**Leucine (entries 1 to 203 of 609)**

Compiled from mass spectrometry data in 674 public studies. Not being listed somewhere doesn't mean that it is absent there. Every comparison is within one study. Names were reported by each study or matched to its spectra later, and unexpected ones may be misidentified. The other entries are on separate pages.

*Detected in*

• blood serum (Homo sapiens) [46 studies]
• blood plasma (Homo sapiens) [45 studies]
• blood serum (Mus musculus) [31 studies]
• feces (Mus musculus) [28 studies]
• liver (Mus musculus) [21 studies]
• feces (Homo sapiens) [20 studies]
• blood plasma (Mus musculus) [12 studies]
• urine (Homo sapiens) [11 studies]
• heart (Mus musculus) [10 studies]
• cecal contents (Mus musculus) [8 studies]
• blood (Homo sapiens) [7 studies]
• blood serum (Rattus norvegicus) [7 studies]
• cultured cells (Staphylococcus aureus) [6 studies]
• rumen fluid (Bos taurus) [5 studies]
• cecal contents (Gallus gallus) [5 studies]
• saliva (Homo sapiens) [5 studies]
• colon (Mus musculus) [5 studies]
• colon contents (Mus musculus) [5 studies]
• brain (Mus musculus) [5 studies]
• cultured cells (Saccharomyces cerevisiae) [5 studies]
• cultured cells (Salmonella enterica) [5 studies]
• root (Arabidopsis thaliana) [4 studies]
• bone marrow-derived macrophages (Mus musculus) [4 studies]
• gastrocnemius muscle (Mus musculus) [4 studies]
• leaf (Arabidopsis thaliana) [3 studies]
• milk (Bos taurus) [3 studies]
• head (Drosophila melanogaster) [3 studies]
• cultured cells (Escherichia coli) [3 studies]
• HEK293 cells (Homo sapiens) [3 studies]
• red blood cells (Homo sapiens) [3 studies]
• hippocampus (Mus musculus) [3 studies]
• RAW264.7 cells (Mus musculus) [3 studies]
• blood plasma (Rattus norvegicus) [3 studies]
• cecal contents (Rattus norvegicus) [3 studies]
• blood serum (Sus scrofa) [3 studies]
• leaf (Arabidopsis thaliana with Pseudomonas syringae) [2 studies]
• cultured cells (Candida glabrata) [2 studies]
• cultured cells (Chlamydomonas reinhardtii) [2 studies]
• larva (Danio rerio) [2 studies]
• liver (Eleutheronema tetradactylum) [2 studies]
• blood plasma (Equus caballus) [2 studies]
• blood serum (Gallus gallus) [2 studies]
• liver (Homo sapiens) [2 studies]
• nasal lavage fluid (Homo sapiens) [2 studies]
• MDA-MB-231 cells (Homo sapiens) [2 studies]
• A549 cells (Homo sapiens) [2 studies]
• synovial fluid (Homo sapiens) [2 studies]
• cervicovaginal fluid (Homo sapiens) [2 studies]
• sputum (Homo sapiens) [2 studies]
• Jurkat cells (Homo sapiens) [2 studies]
• breast milk (Homo sapiens) [2 studies]
• cerebrospinal fluid (Homo sapiens) [2 studies]
• THP-1 cells (Homo sapiens) [2 studies]
• HepG2 cells (Homo sapiens) [2 studies]
• cultured cells (Komagataella phaffii) [2 studies]
• intestinal contents (Larimichthys crocea) [2 studies]
• blood plasma (Macaca mulatta with Plasmodium knowlesi) [2 studies]
• hematopoietic stem cells (Mus musculus) [2 studies]
• placenta (Mus musculus) [2 studies]
• stomach (Mus musculus) [2 studies]
• tumor-associated macrophages (Mus musculus) [2 studies]
• hepatocellular carcinoma (Mus musculus) [2 studies]
• kidney (Mus musculus) [2 studies]
• skeletal muscle (Mus musculus) [2 studies]
• intestinal contents (Mus musculus) [2 studies]
• cerebral cortex (Mus musculus) [2 studies]
• immortalized bone marrow-derived macrophages (Mus musculus) [2 studies]
• quadriceps muscle (Mus musculus) [2 studies]
• leaf (Nicotiana tabacum) [2 studies]
• seed (Oryza sativa) [2 studies]
• grain (Oryza sativa) [2 studies]
• cultured cells (Pseudomonas putida) [2 studies]
• liver (Rattus norvegicus) [2 studies]
• kidney (Rattus norvegicus) [2 studies]
• cultured cells (Schizosaccharomyces pombe) [2 studies]
• leaf (Solanum lycopersicum) [2 studies]
• tuber (Solanum tuberosum) [2 studies]
• cultured cells (Streptococcus pneumoniae) [2 studies]
• heart (Sus scrofa) [2 studies]
• feces (Sus scrofa) [2 studies]
• bloodstream form (Trypanosoma brucei) [2 studies]
• wine (Vitis vinifera) [2 studies]
• whey (Acetobacter fabarum with Lactococcus lactis with Bos taurus) [1 study]
• whey (Acetobacter ghanensis with Lactococcus lactis with Bos taurus) [1 study]
• cultured cells (Acidithiobacillus ferrooxidans) [1 study]
• cultured cells (Acinetobacter baumannii) [1 study]
• salivary gland (Aedes aegypti) [1 study]
• whole body minus foot (Aequiyoldia eightsii) [1 study]
• cultured cells (Aeromonas veronii) [1 study]
• cultured cells (Alexandrium pacificum) [1 study]
• cultured cells (Alexandrium sp.) [1 study]
• leaf (Amaranthus caudatus) [1 study]
• seed (Amaranthus caudatus) [1 study]
• leaf (Amaranthus cruentus) [1 study]
• seed (Amaranthus cruentus) [1 study]
• leaf (Amaranthus hypochondriacus) [1 study]
• seed (Amaranthus hypochondriacus) [1 study]
• cultured cells (Amphidinium sp.) [1 study]
• larva (Anisakis simplex) [1 study]
• whole body (Anopheles coluzzii with Plasmodium falciparum) [1 study]
• liver (Aquarana catesbeiana) [1 study]
• leaf (Arabidopsis lyrata) [1 study]
• shoot (Arabidopsis thaliana) [1 study]
• seedling (Arabidopsis thaliana) [1 study]
• cell suspension culture (Arabidopsis thaliana) [1 study]
• aerial parts (Arabidopsis thaliana) [1 study]
• seed (Arabidopsis thaliana) [1 study]
• root (Arachis hypogaea) [1 study]
• mycelium (Aspergillus fumigatus) [1 study]
• fruiting body (Auricularia heimuer) [1 study]
• grain (Avena sativa) [1 study]
• coelomic fluid (Azumapecten farreri) [1 study]
• taproot (Beta vulgaris) [1 study]
• midgut (Bombyx mori) [1 study]
• whole larva (Bombyx mori) [1 study]
• rumen fluid (Bos grunniens) [1 study]
• liver (Bos taurus) [1 study]
• rumen epithelium (Bos taurus) [1 study]
• blood serum (Bos taurus) [1 study]
• jejunal contents (Bos taurus) [1 study]
• feces (Bos taurus) [1 study]
• mammary epithelial cells (Bos taurus) [1 study]
• mammary gland (Bos taurus) [1 study]
• blood plasma (Bos taurus) [1 study]
• mesophyll cells (Brassica napus) [1 study]
• shoot (Brassica napus) [1 study]
• root (Brassica rapa) [1 study]
• whole organism (Caenorhabditis elegans) [1 study]
• L4/young adult (Caenorhabditis elegans) [1 study]
• young adult (Caenorhabditis elegans) [1 study]
• copepodite (Calanus helgolandicus with Calanus finmarchicus) [1 study]
• tea infusion (Camellia sinensis) [1 study]
• leaf (Camellia sinensis) [1 study]
• cultured cells (Candida albicans) [1 study]
• blood plasma (Canis lupus familiaris) [1 study]
• blood plasma (Capra hircus) [1 study]
• skin (Capra hircus) [1 study]
• rumen fluid (Capra hircus) [1 study]
• blood serum (Capra hircus) [1 study]
• feces (Capra hircus) [1 study]
• antler tip mesenchyme (Cervus nippon) [1 study]
• cultured cells (Chaetoceros affinis) [1 study]
• seed (Chenopodium album) [1 study]
• seed (Chenopodium formosanum) [1 study]
• seed (Chenopodium quinoa) [1 study]
• leaf (Chimonobambusa quadrangularis) [1 study]
• cultured cells (Comamonas testosteroni) [1 study]
• cultured cells (Coscinodiscus granii) [1 study]
• cultured cells (Coscinodiscus granii with Lagenisma coscinodisci) [1 study]
• sperm (Crassostrea gigas) [1 study]
• hindgut (Cyprinus carpio) [1 study]
• hindgut (Cyprinus carpio with Aeromonas hydrophila) [1 study]
• tuber (Dioscorea polystachya) [1 study]
• cultured cells (Ditylum sp.) [1 study]
• whole body (Drosophila melanogaster) [1 study]
• hemolymph (Drosophila melanogaster) [1 study]
• muscle (Drosophila melanogaster) [1 study]
• cultured cells (Dunaliella sp.) [1 study]
• whole organism (Eisenia fetida) [1 study]
• brain (Eleutheronema tetradactylum) [1 study]
• intestine (Eleutheronema tetradactylum) [1 study]
• cultured cells (Emiliania huxleyi) [1 study]
• hepatopancreas (Eriocheir sinensis) [1 study]
• cultured cells (Euglena gracilis) [1 study]
• blood serum (Felis catus) [1 study]
• feces (Felis catus) [1 study]
• fruit (Fragaria x ananassa) [1 study]
• mycelium (Fusarium oxysporum) [1 study]
• lung (Gallus gallus) [1 study]
• lung (Gallus gallus with Avian orthoavulavirus 1) [1 study]
• blood plasma (Gallus gallus) [1 study]
• blood plasma (Gallus gallus with Mycoplasma synoviae) [1 study]
• cecum (Gallus gallus) [1 study]
• liver (Gallus gallus) [1 study]
• subcutaneous adipose tissue (Gallus gallus domesticus) [1 study]
• fruit flesh (Garcinia mangostana) [1 study]
• tuber (Gastrodia elata with Heyndrickxia coagulans) [1 study]
• cultured cells (Gephyrocapsa oceanica) [1 study]
• trophozoites (Giardia duodenalis) [1 study]
• trophozoites (Giardia duodenalis with Giardia lamblia virus) [1 study]
• leaf (Ginkgo biloba) [1 study]
• hemolymph (Glossina morsitans morsitans) [1 study]
• hypocotyl (Glycine max with Rhizoctonia solani) [1 study]
• tempeh (Glycine max with Rhizopus sp.) [1 study]
• leaf (Glycine soja) [1 study]
• cultured cells (Hannaella zeae) [1 study]
• iPSC-derived cardiomyocytes (Homo sapiens) [1 study]
• T47D cells (Homo sapiens) [1 study]
• HAP1 cells (Homo sapiens) [1 study]
• carotid atherosclerotic plaque (Homo sapiens) [1 study]
• granulosa cells (Homo sapiens) [1 study]
• KGN cells (Homo sapiens) [1 study]
• follicular fluid (Homo sapiens) [1 study]
• NCI-H2452 cells (Homo sapiens) [1 study]
• brain organoids (Homo sapiens) [1 study]
• HCT116 cells (Homo sapiens) [1 study]
• Huh7 cells (Homo sapiens) [1 study]
• H1792 cells (Homo sapiens) [1 study]
• bronchoalveolar lavage fluid (Homo sapiens) [1 study]
• colostrum (Homo sapiens) [1 study]
• HK-2 cells (Homo sapiens) [1 study]
• U2OS cells (Homo sapiens) [1 study]
• dried blood spot (Homo sapiens) [1 study]